LPC 20:5

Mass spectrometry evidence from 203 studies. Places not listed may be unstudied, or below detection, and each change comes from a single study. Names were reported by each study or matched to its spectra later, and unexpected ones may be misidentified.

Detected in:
- blood serum (Mus musculus) [35 studies]
- blood serum (Homo sapiens) [25 studies]
- blood plasma (Homo sapiens) [21 studies]
- liver (Mus musculus) [18 studies]
- blood plasma (Mus musculus) [10 studies]
- blood serum (Rattus norvegicus) [9 studies]
- heart (Mus musculus) [4 studies]
- feces (Mus musculus) [4 studies]
- blood plasma (Bos taurus) [3 studies]
- cecal contents (Mus musculus) [3 studies]
- blood serum (Bos taurus) [2 studies]
- blood serum (Capra hircus) [2 studies]
- liver (Eleutheronema tetradactylum) [2 studies]
- hepatopancreas (Eriocheir sinensis) [2 studies]
- blood plasma (Gallus gallus) [2 studies]
- colorectal tumor (Homo sapiens) [2 studies]
- skeletal muscle (Homo sapiens) [2 studies]
- colon (Mus musculus) [2 studies]
- blood serum (Ovis aries) [2 studies]
- blood serum (Sus scrofa) [2 studies]
- blood plasma (Sus scrofa) [2 studies]
- coral fragment (Acropora digitifera) [1 study]
- liver (Aquarana catesbeiana) [1 study]
- coelomic fluid (Azumapecten farreri) [1 study]
- liver (Bos grunniens) [1 study]
- copepodite (Calanus helgolandicus with Calanus finmarchicus) [1 study]
- ovary (Canis lupus familiaris) [1 study]
- liver (Canis lupus familiaris) [1 study]
- blood plasma (Capra hircus) [1 study]
- liver (Capra hircus) [1 study]
- uterus (Capra hircus) [1 study]
- cultured cells (Chaetoceros tenuissimus) [1 study]
- visceral mass (Corbicula fluminea) [1 study]
- cultured cells (Coscinodiscus granii) [1 study]
- cultured cells (Coscinodiscus granii with Lagenisma coscinodisci) [1 study]
- intestinal contents (Cyprinus carpio) [1 study]
- kidney marrow (Danio rerio) [1 study]
- gut (Eisenia fetida) [1 study]
- brain (Eleutheronema tetradactylum) [1 study]
- intestine (Eleutheronema tetradactylum) [1 study]
- blood plasma (Gallus gallus with Mycoplasma synoviae) [1 study]
- blood (Homo sapiens) [1 study]
- aortic valve (Homo sapiens) [1 study]
- HEC-1-B cells (Homo sapiens) [1 study]
- podocytes (Homo sapiens) [1 study]
- pancreatic islets (Homo sapiens) [1 study]
- liver (Homo sapiens) [1 study]
- esophageal squamous cell carcinoma cells (Homo sapiens) [1 study]
- hepatopancreas (Macrobrachium rosenbergii) [1 study]
- intestinal contents (Micropterus salmoides) [1 study]
- blood serum (Moschus berezovskii) [1 study]
- duodenal contents (Mus musculus) [1 study]
- jejunal contents (Mus musculus) [1 study]
- ileal contents (Mus musculus) [1 study]
- colon contents (Mus musculus) [1 study]
- testis (Mus musculus) [1 study]
- tumor-associated macrophages (Mus musculus) [1 study]
- oral squamous cell carcinoma (Mus musculus) [1 study]
- femur (Mus musculus) [1 study]
- gastrocnemius muscle (Mus musculus) [1 study]
- heart left ventricle (Mus musculus) [1 study]
- hepatocellular carcinoma (Mus musculus) [1 study]
- skin wound (Mus musculus) [1 study]
- feces (Mus musculus with Limosilactobacillus fermentum) [1 study]
- skeletal muscle (Mus musculus) [1 study]
- skin (Mus musculus) [1 study]
- milk (Mus musculus) [1 study]
- colorectal tumor (Mus musculus) [1 study]
- kidney (Mus musculus) [1 study]
- ovary (Mytilus edulis) [1 study]
- testis (Mytilus edulis) [1 study]
- abdominal aorta (Oryctolagus cuniculus) [1 study]
- blood plasma (Ovis aries) [1 study]
- gill (Penaeus vannamei) [1 study]
- liver (Rattus norvegicus) [1 study]
- myocardium (Rattus norvegicus) [1 study]
- blood plasma (Rattus norvegicus) [1 study]
- intestine (Seriola dumerili) [1 study]
- liver (Silurus meridionalis) [1 study]
- intestinal contents (Siniperca chuatsi) [1 study]
- perivascular adipose tissue (Sus scrofa) [1 study]
- bone marrow adipose tissue (Sus scrofa) [1 study]
- epicardial adipose tissue (Sus scrofa) [1 study]
- omental adipose tissue (Sus scrofa) [1 study]
- subcutaneous adipose tissue (Sus scrofa) [1 study]
- intermuscular adipose tissue (Sus scrofa) [1 study]
- mammary adipose tissue (Sus scrofa) [1 study]
- feces (Trachemys scripta elegans) [1 study]
- blubber (Tursiops truncatus) [1 study]

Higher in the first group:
- abdominal aorta of New Zealand white rabbits; balloon-injury atherosclerosis vs sham operation: 4× (n=6)
- serum of mice; gefitinib vs untreated, in NSCLC model: 1.6× (n=8)
- blood serum of Holstein dairy cattle; summer heat stress vs normal conditions, growing heifers: 1.8× (n=6)
- blood serum of Holstein dairy cattle; heifers vs growing heifers, both under normal conditions: 1.6× (n=6)
- blood serum of Holstein dairy cattle; lactating cows vs heifers, both under normal conditions: 1.6× (n=6)
- human blood serum from fasting adults; type 2 diabetes vs healthy: 1.5× (n=20)
- colorectal tumours of AOM/DSS-treated female C57BL/6J mice; Faecalibacterium prausnitzii plus Peptostreptococcus stomatis vs no bacterial intervention: 2.2× (n=3)
- duodenal contents of male C57BL/6 mice; 30% alcohol (8 weeks) vs no alcohol: 6.4× (n=6)
- intestinal contents of largemouth bass (Micropterus salmoides); high-fat diet vs control diet: 1.8× (n=6)
- liver of young male C57BL/6J mice; 2-h nighttime restricted feeding vs ad libitum regular diet: 3.3× (n=5)
- liver of female mice fed a high-fat, high-fructose, cholesterol-rich diet; hepatocyte PGC-1α4 overexpression vs Alb-Cre control, females on MASLD diet: 1.7× (n=10)

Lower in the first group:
- blood plasma of mice; high-fat diet vs low-fat diet: 1.6× (n=7)
- human blood plasma; FH-deficient RCC vs no-tumor controls: 1.9× (n=10)
- blood serum of LPS-treated mice; high-fat diet vs normal diet, both with LPS: 2.9× (n=6)
- serum of male C57BL/6 mice; intratracheal LPS (8 h) vs saline: 1.8× (n=5)
- serum of Sprague-Dawley rats; forced-swimming fatigue vs normal control: 1.6× (n=3)
- heart of mice; Taz knockout vs wild type, both on control chow: 3.4× (n=6)
- heart of mice; nicotinamide riboside chow (8 weeks) vs control chow, Taz knockout: 4.2× (n=6)
- left ventricular myocardium of male C57BL/6J mice; myocardial ischemia-reperfusion (infarct border zone) vs sham: 1.6× (n=8)
- kidneys of male C57BL/6J mice; ischemia-reperfusion injury (45 days) vs uninjured, aged mice: 1.8× (n=3)
- kidneys of 8-month-old female C57BL/6J mice; high-fat diet vs normal control chow: 7.2× (n=3)

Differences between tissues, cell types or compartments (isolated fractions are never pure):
- Mus musculus; colonic vs duodenal contents, control mice: 2.8× lower (n=6)